Small metabolites and peptides in prairie rattlesnake (Crotalus viridis viridis) venom

Here the small-molecule fraction of prairie rattlesnake venom was examined. The prairie rattlesnake is a North American pitviper. Its venom was reconstituted, filtered through a 10 kDa membrane to exclude proteins, and analysed by hydrophilic-interaction LC-MS with detection in both ion polarities.

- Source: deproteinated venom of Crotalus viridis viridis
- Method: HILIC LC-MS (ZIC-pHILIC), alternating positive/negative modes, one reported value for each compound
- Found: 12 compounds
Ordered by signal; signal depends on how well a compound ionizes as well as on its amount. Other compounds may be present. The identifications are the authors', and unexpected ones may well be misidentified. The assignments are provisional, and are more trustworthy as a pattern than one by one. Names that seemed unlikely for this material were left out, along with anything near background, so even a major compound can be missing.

Citric acid; 4-Guanidinobutanoic acid; Proline; Pyroglutamylglutamine; 2-Oxoarginine; Pyroglutamic acid; Pro-Pro; Cytidine; Choline; Imidazoleacetic acid; pGlu-Glu; Creatine.

After citric acid, 4-guanidinobutanoic acid and free proline are the most prominent compounds. Proline is a major building block of the proline-rich bradykinin-potentiating peptides of pitviper venoms.